## Metabolites in juice from untreated Concord grapes grown in southeastern Brazil

These samples are steam-extracted juice from Vitis labrusca 'Concord' grapes grown at a high-altitude site in southeastern Brazil. The clusters received water sprays and serve as controls for a pre-harvest treatment with methyl jasmonate, a signalling compound that can stimulate phenolic biosynthesis in fruit. Small molecules were measured by reverse-phase UPLC coupled to negative-mode QTOF mass spectrometry.

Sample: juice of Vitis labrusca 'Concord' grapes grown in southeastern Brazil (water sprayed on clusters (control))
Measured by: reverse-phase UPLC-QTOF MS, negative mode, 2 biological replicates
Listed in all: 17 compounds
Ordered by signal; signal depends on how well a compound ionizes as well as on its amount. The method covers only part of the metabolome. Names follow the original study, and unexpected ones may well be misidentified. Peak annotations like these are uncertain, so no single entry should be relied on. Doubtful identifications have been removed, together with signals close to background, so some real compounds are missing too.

Myricetin 3-glucoside
Tartaric acid
Isoquercitrin
Catechin
Epicatechin
Malic acid
Procyanidin B1
Procyanidin B2
Gallic acid
trans-Caftaric acid
Gallocatechin
Epigallocatechin
Astragalin
trans-Piceid
cis-Resveratrol
Procyanidin B4
Kaempferol 3-glucuronide

The flavonol glycoside myricetin 3-glucoside gives the strongest signal here, ahead of tartaric acid and isoquercitrin. Catechin, epicatechin and procyanidin B1 follow, and the stilbenes piceid and cis-resveratrol appear at low intensity. Signal depends on how well each compound ionizes, so rankings between different compounds should not be read as concentrations. The replicates are separate juice lots processed from grapes of a single vineyard block, not independent plots.